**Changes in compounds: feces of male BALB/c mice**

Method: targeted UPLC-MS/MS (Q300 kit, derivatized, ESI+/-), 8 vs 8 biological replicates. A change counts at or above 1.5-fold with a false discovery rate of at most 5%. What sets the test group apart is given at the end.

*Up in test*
* Isolithocholic acid  30×
* Glycodeoxycholic acid  16×
* Lithocholic acid  13×
* omega-Muricholic acid  9.5×
* Taurochenodeoxycholic acid  9×
* beta-Muricholic acid  7.8×
* 3-Hydroxyphenylacetic acid  6.9×
* 2-Methylbutyric acid  6.5×
* Isobutyric acid  6.4×
* Hydroxyphenyllactic acid  4.3×
* 3-Hydroxyisovaleric acid  4.2×
* alpha-Linolenic acid  4×
* Hyodeoxycholic acid  3.9×
* Propionic acid  3.3×
* Phenyllactic acid  3.2×
* Homovanillic acid  2.9×
* GABA  2.4×
* Citramalic acid  2.1×
* Myristic acid  1.9×
* Nicotinic acid  1.9×

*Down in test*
* 3-Hydroxybutyric acid  18×
* Dimethylglycine  14×
* Arachidonic acid  5.7×
* CAR 2:0  5.4×
* Carnitine  5.4×
* Adrenic acid  3.6×
* 2-Hydroxybutyric acid  3.5×
* Dihomo-gamma-linolenic acid  3.4×
* 2-Hydroxyisobutyric acid  3×
* Lactic acid  2.9×
* Fructose  2.9×
* 2-Aminobutyric acid  2.6×
* Heptanoic acid  2.6×
* Arginine  2.3×
* FA 22:5  2.3×
* Crotonic acid  2×
* 3-Methyl-2-oxobutanoic acid  1.5×

The comparison: paeonol 100 mg/kg vs vehicle, both with 3% DSS colitis. Male BALB/c mice drank 3% dextran sulfate sodium (DSS) for seven days, which damages the colonic epithelium and causes colitis resembling human ulcerative colitis. During this period they were gavaged twice daily with paeonol, a phenolic compound from peony root bark, at 100 mg/kg, or with vehicle. Fresh feces collected on day 7 were profiled with a targeted, calibrated panel of gut microbial metabolites, including bile acids, short-chain fatty acids, amino acids and aromatic acids.

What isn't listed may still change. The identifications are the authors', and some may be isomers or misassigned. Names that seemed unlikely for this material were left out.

Secondary and microbially modified bile acids such as lithocholic, isolithocholic, hyodeoxycholic and omega-muricholic acid are higher with paeonol, as are branched and short-chain fatty acids (isobutyric, 2-methylbutyric, propionic). These are products of bacterial metabolism that the colitis itself depletes, and this shift lines up with healthy controls, so it mostly reflects reduced disease. The compounds lower with paeonol, including carnitine, acetylcarnitine, 3-hydroxybutyric acid and arachidonic acid, are largely host-derived and may partly come from bleeding and tissue shedding into the gut lumen in the untreated colitis.